**Serum amino acids and amines in HBeAg-positive immune-active hepatitis B compared with healthy people**

Serum from treatment-naive patients in the HBeAg-positive immune-active phase of chronic hepatitis B was compared with serum from healthy controls. This phase combines high viral DNA with raised alanine aminotransferase, meaning the immune system is actively attacking infected liver cells. Amino acids and biogenic amines were measured by targeted LC-MS/MS after AccQ-Tag derivatization. Thiols were reduced before extraction, so glutathione is measured as a total.

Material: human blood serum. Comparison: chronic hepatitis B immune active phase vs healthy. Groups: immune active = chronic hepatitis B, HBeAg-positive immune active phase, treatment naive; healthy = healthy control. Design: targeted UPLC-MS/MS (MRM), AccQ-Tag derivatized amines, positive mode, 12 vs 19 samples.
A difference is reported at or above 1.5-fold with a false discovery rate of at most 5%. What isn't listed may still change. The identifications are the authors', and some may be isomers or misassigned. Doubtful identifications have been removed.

Of 24 compounds compared, 1 was higher and 2 lower in “immune active” than in “healthy”.

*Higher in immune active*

| Molecule | Factor | Consistent replicates |
| --- | --- | --- |
| 4-Hydroxyproline | 1.8x | 11/12 |

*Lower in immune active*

| Name | Factor | Consistent replicates |
| --- | --- | --- |
| Saccharopine | 1.6x | 9/12 |
| Glutathione | 1.6x | 12/12 |

4-Hydroxyproline, which is released mainly when collagen breaks down, is raised, in keeping with the tissue remodelling of active liver inflammation. Total glutathione is lowered. So is saccharopine, an intermediate of lysine breakdown that is formed mainly in liver mitochondria.